Title: Charged metabolites in stool of adult women (mothers of infants), by capillary electrophoresis-MS

Stool samples from mothers of infants under one year old, collected at home, freeze-dried and measured with multisegment-injection capillary electrophoresis-mass spectrometry in negative ion mode. The panel targets a few gut-microbiota metabolites, mainly short-chain fatty acids produced when colonic bacteria ferment dietary fibre and protein.

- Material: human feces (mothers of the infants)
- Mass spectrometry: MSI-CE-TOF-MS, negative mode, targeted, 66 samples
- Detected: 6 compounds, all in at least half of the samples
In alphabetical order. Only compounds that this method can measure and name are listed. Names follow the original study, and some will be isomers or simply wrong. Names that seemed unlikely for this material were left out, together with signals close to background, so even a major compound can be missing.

- Butyric acid or Isobutyric acid
- Caproic acid
- Hexose (tentative)
- Hippuric acid
- Propionic acid
- Valeric acid or Isovaleric acid

The panel is mostly short-chain fatty acids such as propionate, butyrate and caproate, which are typical products of anaerobic fermentation in the adult colon. Hippuric acid is a co-metabolite formed from microbially produced benzoate. Butyrate cannot be told apart from isobutyrate, or valerate from isovalerate, by this method, and the hexose signal is tentative and may include several sugars.